## Huang Suan fermented rapeseed pods and Allium chrysanthum: metabolites at day 5 versus day 0 of fermentation

Huang Suan is a traditional fermented vegetable from Guizhou, China, made from young post-flowering rapeseed (Brassica napus) pods with Allium chrysanthum, and baijiu liquor is added. It ferments spontaneously at 20 °C, and lactic acid bacteria such as Latilactobacillus sakei and Lactiplantibacillus plantarum come to dominate as the mash acidifies. This comparison sets the ferment after five days against freshly prepared material from the start of fermentation.

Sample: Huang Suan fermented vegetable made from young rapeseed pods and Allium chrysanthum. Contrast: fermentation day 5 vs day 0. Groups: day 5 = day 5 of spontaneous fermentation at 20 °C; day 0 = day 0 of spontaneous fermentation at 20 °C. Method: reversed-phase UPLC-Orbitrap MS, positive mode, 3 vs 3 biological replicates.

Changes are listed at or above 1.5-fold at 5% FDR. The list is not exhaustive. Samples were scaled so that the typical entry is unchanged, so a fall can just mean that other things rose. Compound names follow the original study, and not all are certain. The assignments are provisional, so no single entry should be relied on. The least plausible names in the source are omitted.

Of 110 compounds compared, 32 were higher and 29 lower in “day 5” than in “day 0”.

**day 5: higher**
Metabolite	Fold change	Replicates agreeing
Tyramine	37x	3/3
Val-Pro	20x	3/3
Trp-Ser	16x	3/3
Tyr-Gly	8x	3/3
Ile-Pro	7.4x	3/3
Lys-Trp	6.7x	3/3
Citrulline	6.1x	3/3
Met-Trp	5.9x	3/3
Ile-Gln	5.8x	3/3
Trp-Pro	5.5x	3/3
Trp-Thr	5.2x	3/3
Ser-Pro	5x	3/3
Methionine	4.1x	3/3
Ile-Asp	4x	3/3
Tyr-Thr	3.9x	3/3
Ascorbigen	3.7x	3/3
Trp-Tyr	3.2x	3/3
Leu-Trp	3.1x	3/3
Trp-Ala	2.9x	3/3
Ile-Val	2.7x	3/3
Kynurenine	2.7x	3/3
Ile-Asn	2.6x	3/3
Ile-Thr	2.6x	3/3
Trp-Phe	2.1x	3/3
Phenethylamine	2.1x	3/3
Ile-Arg	2.1x	3/3
Lys-Ser	2x	3/3
Serine	2x	3/3
Agmatine	2x	3/3
Trp-Leu	2x	3/3
Gly-Leu	1.7x	3/3
Ile-Ala	1.7x	3/3

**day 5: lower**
Compound	Fold change	Replicates agreeing
Guanosine	51x	3/3
Cytidine	27x	3/3
LPE 18:3	17x	3/3
Adenosine	12x	3/3
Sulforaphane	11x	3/3
Glutamine	7.9x	3/3
Kaempferol 3-glucosyl-(1->2)-gentiobioside	7.9x	3/3
Astragalin	6.8x	3/3
Ser-Ile	6.5x	3/3
5'-Methylthioadenosine	5.4x	3/3
Sucrose	5.3x	3/3
Guanine	5.1x	3/3
Ser-Phe	4.8x	3/3
Adenine	4.7x	3/3
Betaine	3.3x	3/3
Met-Pro	2.9x	3/3
Ser-Val	2.9x	3/3
LPC 18:1	2.8x	3/3
Glu-Leu	2.6x	3/3
Ala-Leu	2.6x	3/3
Glu-Ile	2.5x	3/3
Ala-Phe	2.5x	3/3
LPC 18:3	2.2x	3/3
Thr-Phe	2x	3/3
Kaempferol 3-sophoroside	2x	3/3
LPC 18:2	2x	3/3
Thr-Leu	1.8x	3/3
Choline	1.7x	3/3
Gln-Val	1.5x	3/3

Tyramine rises most steeply, with smaller gains in phenethylamine and agmatine, which fits decarboxylation of amino acids by fermenting bacteria. Sucrose, glutamine and the nucleosides guanosine, cytidine and adenosine fall, as do the kaempferol glycosides astragalin and kaempferol 3-sophoroside, while citrulline climbs. The annotations are putative, and the residue order and leucine/isoleucine identity of the many dipeptides are uncertain.